== PC 20:2_20:4 ==

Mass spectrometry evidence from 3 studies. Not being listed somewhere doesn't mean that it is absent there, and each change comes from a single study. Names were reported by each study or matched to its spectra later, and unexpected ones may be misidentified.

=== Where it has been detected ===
- gingiva (Homo sapiens)	1 study
- breast cancer cell lines (Homo sapiens)	1 study
- liver (Mus musculus)	1 study

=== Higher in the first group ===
- hepatocyte PGC-1α4 overexpression vs Alb-Cre control, females on MASLD diet [liver of female mice fed a high-fat, high-fructose, cholesterol-rich diet]: 2.3-fold (n=10)
- hepatocyte PGC-1α4 overexpression vs Alb-Cre control, males on MASLD diet [liver of male mice fed a high-fat, high-fructose, cholesterol-rich diet]: 4.4-fold (n=11)